Title: Medium metabolites of Acinetobacter lwoffii co-cultured with human ECT1/E6E7 cervical cells versus the bacterium alone at 30 h

Acinetobacter lwoffii was grown for 30 h in DMEM with 10% fetal bovine serum, either alone or together with HPV16 E6/E7-immortalized ECT1/E6E7 ectocervical epithelial cells at a multiplicity of infection of 100. The culture supernatants were compared by untargeted reverse-phase LC-MS in positive ion mode. Differences can arise from the human cells' own secretions as well as from the interaction between the two.

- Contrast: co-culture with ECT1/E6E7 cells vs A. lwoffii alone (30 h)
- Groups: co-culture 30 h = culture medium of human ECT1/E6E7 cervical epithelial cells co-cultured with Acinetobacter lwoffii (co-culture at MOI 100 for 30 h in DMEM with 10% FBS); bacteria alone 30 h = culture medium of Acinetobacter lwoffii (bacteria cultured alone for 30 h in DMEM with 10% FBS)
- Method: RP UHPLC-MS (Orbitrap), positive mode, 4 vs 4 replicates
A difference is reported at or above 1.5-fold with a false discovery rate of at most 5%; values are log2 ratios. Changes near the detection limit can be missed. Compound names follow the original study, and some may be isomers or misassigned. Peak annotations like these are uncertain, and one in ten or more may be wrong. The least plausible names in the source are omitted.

Of 12 compounds compared, 1 was higher and 1 lower in “co-culture 30 h” than in “bacteria alone 30 h”.

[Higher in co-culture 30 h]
- CAR 4:0; +3.4, 4/4 agree

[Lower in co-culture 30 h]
- Spermidine; -2.1, 4/4 agree

Butyrylcarnitine (CAR 4:0) is higher in the co-culture. It is similarly raised in medium from the human cells grown alone, which points to a host-cell origin. Spermidine is lower in the co-culture than in medium conditioned by the bacteria alone.